PC O-38:6

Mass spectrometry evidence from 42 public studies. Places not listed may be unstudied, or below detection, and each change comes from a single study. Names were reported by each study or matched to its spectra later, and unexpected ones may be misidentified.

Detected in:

* blood plasma (Homo sapiens)	7 studies
* blood serum (Homo sapiens)	6 studies
* heart (Mus musculus)	4 studies
* blood plasma (Macaca mulatta with Plasmodium knowlesi)	2 studies
* liver (Mus musculus)	2 studies
* young adult (Caenorhabditis elegans)	1 study
* blood plasma (Gadus morhua)	1 study
* peripheral blood mononuclear cells (Homo sapiens)	1 study
* Huh7 cells (Homo sapiens)	1 study
* iPSC-derived neural cells (Homo sapiens)	1 study
* iPSC-derived brain organoids (Homo sapiens)	1 study
* neuroblastoma PDX-derived organoid cells (Homo sapiens)	1 study
* HCT116 cells (Homo sapiens)	1 study
* THP-1 macrophages (Homo sapiens)	1 study
* blood plasma (Macaca fascicularis with Plasmodium knowlesi)	1 study
* bone marrow plasma (Macaca fascicularis with Plasmodium knowlesi)	1 study
* bone marrow plasma (Macaca mulatta with Plasmodium knowlesi)	1 study
* embryonic fibroblasts (Mus musculus)	1 study
* spleen B cells (Mus musculus)	1 study
* renal proximal tubule cells (Mus musculus)	1 study
* brain (Mus musculus)	1 study
* kidney (Mus musculus)	1 study
* brown adipose tissue (Mus musculus)	1 study
* blood plasma (Mus musculus)	1 study
* skin (Mus musculus)	1 study
* cerebral cortex (Mus musculus)	1 study
* colon contents (Mus musculus)	1 study
* colon contents (Mus musculus with Trichinella spiralis)	1 study
* alveolar macrophages (Mus musculus)	1 study
* blood plasma (Rattus norvegicus)	1 study

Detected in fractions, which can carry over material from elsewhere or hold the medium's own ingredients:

* bone marrow, blood plasma (Macaca mulatta with Plasmodium knowlesi)	1 study

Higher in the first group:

* 6-month convalescence vs acute COVID-19, in EDTA blood plasma of adults: 1.5-fold (n=117)

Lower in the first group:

* acute COVID-19 (at hospital admission) vs healthy controls, in EDTA blood plasma of adults: 1.6-fold (n=28)
* hepatocyte PGC-1α4 overexpression vs Alb-Cre control, females on MASLD diet, in liver of female mice fed a high-fat, high-fructose, cholesterol-rich diet: 2-fold (n=10)